# PI 18:0_20:2

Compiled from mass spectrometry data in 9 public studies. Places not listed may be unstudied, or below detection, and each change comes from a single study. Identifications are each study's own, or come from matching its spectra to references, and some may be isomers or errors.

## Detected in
• HEK293T cells (Homo sapiens) | 1 study
• saliva (Homo sapiens) | 1 study
• blood plasma (Homo sapiens) | 1 study
• breast cancer cell lines (Homo sapiens) | 1 study
• cancer-associated adipocytes (Mus musculus) | 1 study
• tear fluid (Mus musculus) | 1 study
• blood serum (Mus musculus) | 1 study
• skeletal muscle satellite cells (Ovis aries) | 1 study
• blubber (Tursiops truncatus) | 1 study

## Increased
• insulin adipogenic induction vs uninduced — cultured skeletal muscle satellite cells isolated from longissimus dorsi of 1-day-old Hu sheep — 3-fold (n=6)